# Metabolites detected in carbapenem-resistant hypervirulent Klebsiella pneumoniae ST218 KL57 cells by negative-mode LC-MS

Washed cell pellets of a clinical carbapenem-resistant hypervirulent Klebsiella pneumoniae strain (sequence type 218, capsule type KL57) and two phage-resistant mutants derived from it were extracted with cold methanol–acetonitrile. The extracts were profiled by untargeted reversed-phase liquid chromatography–mass spectrometry in negative ion mode. The mutants arose under lytic phage treatment in infected mice and resist phage largely by making less capsular polysaccharide, the phages' entry receptor. The list gives the compounds identified across all strains together.

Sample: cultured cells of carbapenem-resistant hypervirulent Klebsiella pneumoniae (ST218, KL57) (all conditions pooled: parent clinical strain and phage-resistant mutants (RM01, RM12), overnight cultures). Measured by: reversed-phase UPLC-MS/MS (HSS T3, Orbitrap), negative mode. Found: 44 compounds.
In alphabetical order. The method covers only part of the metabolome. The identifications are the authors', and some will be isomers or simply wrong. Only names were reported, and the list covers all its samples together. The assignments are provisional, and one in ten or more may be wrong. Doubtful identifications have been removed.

• 1,6-Anhydro-N-acetylmuramic acid
• 1-Pyrroline-5-carboxylic acid
• 2-Hydroxyglutaric acid
• 2-Methylcitric acid
• 2-Oxoglutaric acid
• 3-Hydroxydodecanoic acid
• 3-Hydroxymyristic acid
• 4-Hydroxyphenylpyruvic acid
• Adenosine
• ADP-ribose
• Ala-Ile
• Biotin
• Citric acid
• Coenzyme A
• FAD
• FMN
• GDP
• GDP-mannose
• Glucosamine 6-phosphate
• Glyceric acid
• GMP
• Guanine
• Guanosine
• Lactic acid
• LPE 14:0
• LPE 16:0
• LPE 16:1
• LPE 18:1
• Malic acid
• N-Succinylglutamic acid
• Oxaloacetic acid
• Pantetheine 4'-phosphate
• Pantothenic acid
• Phosphate
• Pseudouridine
• Pyridoxal 5'-phosphate
• Pyroglutamic acid
• Pyrophosphate
• Pyruvic acid
• Succinic acid
• Tryptophan
• UDP-galactose
• UDP-N-acetylgalactosamine
• Xanthine

Several names point to the Gram-negative cell envelope: 1,6-anhydro-N-acetylmuramic acid is a peptidoglycan turnover product, 3-hydroxymyristic acid is a typical lipid A acyl chain, and nucleotide sugars such as GDP-mannose, UDP-galactose and UDP-N-acetylgalactosamine are precursors of surface polysaccharides. Coenzyme A and its precursors pantothenic acid and pantetheine 4'-phosphate are also present, as are many central carbon metabolism intermediates. These are library-matched identifications without amounts.